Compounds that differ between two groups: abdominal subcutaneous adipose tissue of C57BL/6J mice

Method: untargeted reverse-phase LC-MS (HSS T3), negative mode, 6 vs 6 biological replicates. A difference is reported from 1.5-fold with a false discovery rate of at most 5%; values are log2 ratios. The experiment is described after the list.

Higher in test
Glycerophosphoethanolamine | +1.2
PE O-16:1_22:6 | +1.0
PS 18:0_20:4 | +1.0
Hexadecanedioic acid | +0.8
PE O-16:1_20:4 | +0.8
PS 18:0_22:5 | +0.7

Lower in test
PC 16:1_22:6 | -2.4
LPE 20:1 | -2.0
N-Acetylglutamic acid | -1.7
Thymidine | -1.3
PC 16:0_18:3 | -1.2
PC 14:0_18:2 | -1.0
PC 14:0_16:1 | -0.9
PC O-16:0_18:2 | -0.9
PC 18:1_22:6 | -0.8
PC 16:1_20:4 | -0.8
PC 18:2_18:2 | -0.7

The two groups: high-fat diet vs normal diet, both with vehicle. C57BL/6J mice were fed a high-fat diet for 12 weeks and then kept on it with vehicle injections for 7 weeks, and compared with normal-diet mice given vehicle. Abdominal subcutaneous adipose tissue was surveyed by untargeted reverse-phase LC-MS in negative ion mode.

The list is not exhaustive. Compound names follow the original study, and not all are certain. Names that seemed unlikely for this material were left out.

Phosphatidylcholines carrying 14:0, 16:1 or 18:3 chains are lower on the high-fat diet; myristate and palmitoleate are typical products of de novo lipogenesis, which dietary fat suppresses, and linolenate is supplied by plant oils in chow. Ether-linked phosphatidylethanolamines, arachidonate- and docosapentaenoate-containing phosphatidylserines, glycerophosphoethanolamine and the dicarboxylic acid hexadecanedioic acid are higher.